## ATP

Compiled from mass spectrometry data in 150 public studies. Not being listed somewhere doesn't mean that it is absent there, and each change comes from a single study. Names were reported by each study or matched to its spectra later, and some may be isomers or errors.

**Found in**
blood (Homo sapiens): 7 studies
liver (Mus musculus): 7 studies
cultured cells (Staphylococcus aureus): 6 studies
cultured cells (Escherichia coli): 4 studies
bone marrow-derived macrophages (Mus musculus): 4 studies
heart (Mus musculus): 4 studies
cultured cells (Schizosaccharomyces pombe): 4 studies
red blood cells (Homo sapiens): 3 studies
RAW264.7 cells (Mus musculus): 3 studies
longissimus dorsi muscle (Ovis aries): 3 studies
cultured cells (Chlamydomonas reinhardtii): 2 studies
MDA-MB-231 cells (Homo sapiens): 2 studies
U2OS cells (Homo sapiens): 2 studies
A549 cells (Homo sapiens): 2 studies
bone marrow-derived dendritic cells (Mus musculus): 2 studies
brain (Mus musculus): 2 studies
cultured cells (Mycobacterium tuberculosis): 2 studies
cultured cells (Saccharomyces cerevisiae): 2 studies
cultured cells (Salmonella enterica): 2 studies
salivary gland (Aedes aegypti): 1 study
embryo (Anopheles gambiae): 1 study
hindgut (Apis mellifera): 1 study
leaf (Avena sativa): 1 study
coelomic fluid (Azumapecten farreri): 1 study
MDBK cells (Bos taurus): 1 study
L4/young adult (Caenorhabditis elegans): 1 study
leaf (Camellia sinensis): 1 study
cultured cells (Candida albicans): 1 study
cultured cells (Candida glabrata): 1 study
shoot apical meristem (Carica papaya): 1 study
Vero cells (Chlorocebus aethiops): 1 study
cultured cells (Comamonas testosteroni): 1 study
CHO cells (Cricetulus griseus): 1 study
root (Cucurbita pepo): 1 study
intestinal contents (Cyprinus carpio): 1 study
embryo (Danio rerio): 1 study
mycelium (Diaporthe nobilis with Bacillus velezensis): 1 study
liver (Eleutheronema tetradactylum): 1 study
biofilm (Enterococcus faecalis): 1 study
subcutaneous adipose tissue (Gallus gallus domesticus): 1 study
trophozoites (Giardia duodenalis): 1 study
trophozoites (Giardia duodenalis with Giardia lamblia virus): 1 study
leaf (Ginkgo biloba): 1 study
erythroblasts (Homo sapiens): 1 study
liver (Homo sapiens): 1 study
heart (Homo sapiens): 1 study
HAP1 cells (Homo sapiens): 1 study
brain organoids (Homo sapiens): 1 study
H1792 cells (Homo sapiens): 1 study
HK-2 cells (Homo sapiens): 1 study
stomach (Homo sapiens): 1 study
diabetic foot ulcer (Homo sapiens with Staphylococcus aureus): 1 study
AGS cells (Homo sapiens): 1 study
THLE-2 cells (Homo sapiens): 1 study
left atrial appendage (Homo sapiens): 1 study
monocytes (Homo sapiens): 1 study
CD14+ monocytes (Homo sapiens): 1 study
A549 cells (Homo sapiens with Alphainfluenzavirus influenzae): 1 study
pluripotent stem cells (Homo sapiens): 1 study
definitive endoderm (Homo sapiens): 1 study
SH-SY5Y cells (Homo sapiens): 1 study
iPSC-derived neurons (Homo sapiens): 1 study
saliva (Homo sapiens): 1 study
blood plasma (Homo sapiens): 1 study
Calu-3 cells (Homo sapiens): 1 study
HEK293T cells (Homo sapiens): 1 study
embryonic stem cells (Homo sapiens): 1 study
MIA PaCa-2 cells (Homo sapiens): 1 study
SCC13 cells (Homo sapiens): 1 study
ciPTEC-14.4 cells (Homo sapiens): 1 study
small cell lung cancer cells (Homo sapiens): 1 study
Lu-139 xenograft tumor (Homo sapiens with Mus musculus): 1 study
xenograft tumor (Homo sapiens with Mus musculus): 1 study
ascending aorta (Homo sapiens): 1 study
OVCAR-8 cells (Homo sapiens): 1 study
786-O cells (Homo sapiens): 1 study
THP-1 cells (Homo sapiens): 1 study
HepG2 cells (Homo sapiens): 1 study
cultured cells (Komagataella phaffii): 1 study
bud (Lycium barbarum): 1 study
anterior insular cortex (Macaca fascicularis): 1 study
parietal cortex (Macaca fascicularis): 1 study
primary visual cortex (Macaca fascicularis): 1 study
acute myeloid leukemia cells (Mus musculus): 1 study
feces (Mus musculus): 1 study
lung (Mus musculus): 1 study
brown adipocytes (Mus musculus): 1 study
blood (Mus musculus): 1 study
placenta (Mus musculus): 1 study
dorsal skin (Mus musculus): 1 study
C2C12 cells (Mus musculus): 1 study
heart left ventricle (Mus musculus): 1 study
medial prefrontal cortex (Mus musculus): 1 study
tumor-associated macrophages (Mus musculus): 1 study
4T1 tumor (Mus musculus): 1 study
blood serum (Mus musculus): 1 study
liver tumor (Mus musculus): 1 study
proximal tubular epithelial cells (Mus musculus): 1 study
J2 macrophages (Mus musculus): 1 study
J2 macrophages (Mus musculus with Cowpox virus): 1 study
lens (Mus musculus): 1 study
lens fiber cells (Mus musculus): 1 study
quadriceps muscle (Mus musculus): 1 study
entorhinal cortex (Mus musculus): 1 study
primary visual cortex (Mus musculus): 1 study
cerebral cortex (Mus musculus): 1 study
macrophages (Mus musculus): 1 study
hippocampus (Mus musculus): 1 study
Hoxb8-ER immortalized myeloid progenitors (Mus musculus): 1 study
cultured cells (Pasteurella multocida): 1 study
cultured cells (Pseudomonas aeruginosa): 1 study
esophagus (Rattus norvegicus): 1 study
kidney (Rattus norvegicus): 1 study
left ventricle (Rattus norvegicus): 1 study
INS-1 cells (Rattus norvegicus): 1 study
liver (Rattus norvegicus): 1 study
NRK-49F cells (Rattus norvegicus): 1 study
leaf (Solanum habrochaites): 1 study
glandular trichome (Solanum habrochaites): 1 study
leaf (Solanum lycopersicum): 1 study
glandular trichome (Solanum lycopersicum): 1 study
biofilm (Staphylococcus aureus): 1 study
cultured cells (Streptomyces virginiae): 1 study
immature Sertoli cells (Sus scrofa): 1 study
jejunum (Sus scrofa): 1 study
bloodstream form (Trypanosoma brucei): 1 study

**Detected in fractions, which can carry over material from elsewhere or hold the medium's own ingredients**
red blood cells, erythrocytes (Homo sapiens): 1 study
SNU-368 cells, cytosol (Homo sapiens): 1 study

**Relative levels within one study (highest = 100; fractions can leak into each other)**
Homo sapiens: red blood cells 100, blood 25, blood plasma 2
Homo sapiens: red blood cells 100, blood 73, blood plasma 1

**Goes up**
high light vs normal light, wild type — Chlamydomonas reinhardtii cells — 1.6× (n=4)
high light vs normal light, vip1-1 mutant — Chlamydomonas reinhardtii cells — 13× (n=4)
1 mM L-asparagine vs unsupplemented, both ASN2 deletion — Candida glabrata cells cultured in DMEM for 3 h — 3.3× (n=6)
RPMI + galactose vs RPMI + glucose — cells of Streptococcus pneumoniae blood isolate 4559 (serotype 14) — 1.6× (n=6)
Sox4 overexpression vs control — Hoxb8-ER conditionally immortalized granulocyte-monocyte progenitor (GMP) clones from mouse bone marrow, grown with SCF — 3× (n=3)
Sox4 overexpression with Tet2 knockout vs control — Hoxb8-ER conditionally immortalized granulocyte-monocyte progenitor (GMP) clones from mouse bone marrow, grown with SCF — 5× (n=3)
cowpox virus infection (MOI 0.5, 24 h) vs uninfected — immortalized mouse J2 macrophages — 1.5× (n=6)
Btg2 knockout vs wild type, both after hepatic ischemia-reperfusion — liver of mice after hepatic ischemia-reperfusion — 1.7× (n=5)
low-dose etomidate vs control — right hepatic lobe of mice — 1.9× (n=5)
high-dose etomidate vs control — right hepatic lobe of mice — 1.9× (n=5)

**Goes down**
antimycin A plus 2-deoxy-D-glucose (24 h, normoxia) vs serum-free vehicle — human ciPTEC-14.4 conditionally immortalized proximal tubule epithelial cells — 4.3× (n=3)
14-day nutrient starvation vs 24 h growth, vip1-1 mutant — Chlamydomonas reinhardtii cells — 3.3× (n=5)
vip1-1 mutant vs wild type, normal light — Chlamydomonas reinhardtii cells — 3.5× (n=4)
ASN2 deletion vs wild type — Candida glabrata cells cultured in DMEM for 3 h — 2.2× (n=6)
0% glucose (fasting) vs 2% glucose — Schizosaccharomyces pombe 972 h- cells grown in EMM2 minimal medium — 97× (n=3)
0.02% glucose (starvation) vs 2% glucose — Schizosaccharomyces pombe 972 h- cells grown in EMM2 minimal medium — 1.8× (n=3)
0.03% glucose vs 2% glucose — Schizosaccharomyces pombe 972 h- cells grown in EMM2 minimal medium — 1.5× (n=3)
0.04% glucose vs 2% glucose — Schizosaccharomyces pombe 972 h- cells grown in EMM2 minimal medium — 1.6× (n=3)
stationary phase (1 d) vs exponential phase, on glucose — Escherichia coli K-12 cells grown in shake flasks — 4.1× (n=3)
stationary phase (3 d) vs exponential phase, on glucose — Escherichia coli K-12 cells grown in shake flasks — 13× (n=3)
citZ deletion vs none, both in citB transposon mutant — Staphylococcus aureus Newman cells grown 12 h in TSB — 2.2× (n=6)
OGDH CRISPRi knockdown (doxycycline 4 days) vs uninduced — primed human embryonic stem cells carrying doxycycline-inducible CRISPRi against OGDH — 2.8× (n=6)
0.2 µM DZNep (4 days) vs DMSO — human erythroblasts differentiated in culture from cord blood CD34+ cells — 1.5× (n=3)
niacin-free diet vs normal diet, both with GNE-617 — subcutaneous xenograft tumors of human Lu-139 small cell lung cancer cells in NOG mice — 18× (n=4)
GNE-617 vs untreated, both on niacin-free diet — subcutaneous xenograft tumors of human Lu-139 small cell lung cancer cells in NOG mice — 38× (n=4)
Cox10 knockout vs Cox10 floxed control — cultured CD31+ lung endothelial cells isolated from Cox10 floxed mice — 3.2× (n=3, technical repeats)
NAMPT inhibitor FK866 (48 h) vs untreated — human small cell lung cancer cell lines (87-5, NCI-H209, Lu-139, MS-1) — 9× (n=4)
TFAM knockdown vs control — cytosolic fraction of human SNU-368 hepatocellular carcinoma cells — 6.9× (n=6)
NITD246 (2.5 h) vs DMSO — magnet-purified trophozoite-stage Plasmodium falciparum 3D7-infected human red blood cells — 2.1× (n=5)
2-deoxyglucose (24 h) vs untreated — human glioblastoma UVW cells expressing the noradrenaline transporter — 2.4× (n=4)
2-deoxyglucose plus metformin (24 h) vs untreated — human glioblastoma UVW cells expressing the noradrenaline transporter — 2.9× (n=4)
GNE-617 (collected day 7) vs no inhibitor, both on niacin-free diet — Lu-139 small cell lung carcinoma xenograft tumours grown subcutaneously in NOG mice — 39× (n=5)

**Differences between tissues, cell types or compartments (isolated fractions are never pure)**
plasma vs whole blood — Homo sapiens — 41× lower (n=4)
red blood cells vs plasma, after 10 h fasting — Homo sapiens — 54× higher (n=4)
red blood cells vs plasma — Homo sapiens — 52× higher (n=3)
red blood cell fraction vs plasma — Homo sapiens — 52× higher (n=4)